Negative-mode metabolite profile of feces from Rongchang boars with low sperm motility

These are fecal samples from adult Rongchang boars classed as having low sperm motility, all fed a corn and soybean meal diet. Feces carry a mix of undigested diet, host secretions and products of the gut microbiota. Metabolites were extracted in cold methanol and measured by untargeted liquid chromatography–mass spectrometry in negative ion mode, which picks up acids most readily.

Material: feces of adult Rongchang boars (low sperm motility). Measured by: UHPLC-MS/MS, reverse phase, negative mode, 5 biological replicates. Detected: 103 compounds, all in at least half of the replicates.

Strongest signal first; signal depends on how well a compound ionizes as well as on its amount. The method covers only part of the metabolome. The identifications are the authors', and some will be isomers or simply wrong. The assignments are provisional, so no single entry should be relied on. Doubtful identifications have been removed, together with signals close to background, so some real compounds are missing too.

rank,metabolite
1,7-Ketolithocholic acid
2,Azelaic acid
3,Dodecanedioic acid
4,Palmitic acid
5,Stercobilin
6,Pentadecanoic acid
7,Pimelic acid
8,Hexadecanedioic acid
9,Stearic acid
10,"9,10-DiHOME"
11,Cholic acid
12,3-Hydroxybenzoic acid
13,Deoxycholic acid
14,Chenodeoxycholic acid
15,Hydrocinnamic acid
16,Suberic acid
17,13-HODE
18,FA 20:1
19,Uric acid
20,LPG 16:0
21,LPE 15:0
22,Trehalose
23,Arachidic acid
24,Arachidonic acid
25,N-Acetylvaline
26,FA 20:2
27,LPG 15:0
28,"12,13-DiHOME"
29,Glutaric acid
30,FA 17:1
31,Pantothenic acid
32,Citrulline
33,Fructose
34,Succinic acid
35,Deoxyuridine
36,LPE 18:2
37,Gluconic acid
38,4-Acetamidobutanoic acid
39,Dihomo-gamma-linolenic acid
40,N-Acetylgalactosamine
41,Tryptophan
42,Docosahexaenoic acid
43,Gly-Leu
44,Acetylglycine
45,Kynurenic acid
46,2-Oxoglutaric acid
47,N-Acetylalanine
48,Citric acid
49,2-Aminoadipic acid
50,2-Hydroxyglutaric acid
51,Dihydrocaffeic acid
52,Lauric acid
53,Soyasaponin I
54,Uridine
55,Valine
56,Glucuronic acid
57,3-Hydroxybutyric acid
58,4-Hydroxyphenyllactic acid
59,Thymidine
60,Daidzein
61,EPA
62,LPE 18:0
63,N-Acetylornithine
64,Aspartic acid
65,Raffinose
66,LPE 16:0
67,Ribose
68,Quinic acid
69,Mannitol
70,N-Acetylneuraminic acid
71,2'-Deoxyinosine
72,Adenosine
73,FA 22:5
74,LPE 16:1
75,N-Acetylmethionine
76,Indolelactic acid
77,N-Acetylphenylalanine
78,Lithocholic acid 3-sulfate
79,N-Acetylaspartic acid
80,Glu-Glu
81,Stachyose
82,Docosapentaenoic acid
83,Glu-Gln
84,Arginine
85,Malic acid
86,LPG 16:1
87,Inosine
88,Cytidine
89,Phe-Pro
90,Guanosine
91,Arabitol
92,LPA 18:1
93,Ala-Tyr
94,Deoxyguanosine
95,Methionine sulfoxide
96,LPI 18:2
97,Orotic acid
98,Xanthosine
99,Allantoin
100,Equol
101,LPE 20:4
102,AMP
103,GMP

7-Ketolithocholic acid, a secondary bile acid made when gut bacteria oxidise chenodeoxycholic acid, dominates, and stercobilin, the bacterial breakdown product of bilirubin that colours feces, ranks high. Medium- and long-chain dicarboxylic acids (azelaic, dodecanedioic, pimelic, hexadecanedioic, suberic) are also prominent. Soyasaponin I, daidzein, raffinose and stachyose point to the soybean meal in the feed.